**TG 22:5_32:0**

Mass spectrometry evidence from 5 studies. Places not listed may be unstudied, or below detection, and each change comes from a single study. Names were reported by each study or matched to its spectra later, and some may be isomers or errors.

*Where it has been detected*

- blood serum (Homo sapiens) [1 study]
- blood plasma (Homo sapiens) [1 study]
- breast cancer cell lines (Homo sapiens) [1 study]
- EO771 cells (Mus musculus) [1 study]

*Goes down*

- upper jaw bone around the first molar extraction site of 10-week-old mice | lymphatic endothelial cell ablation (Lyve1-DTA) vs Lyve1-tdTomato control, both after tooth extraction | 1.6× (n=6)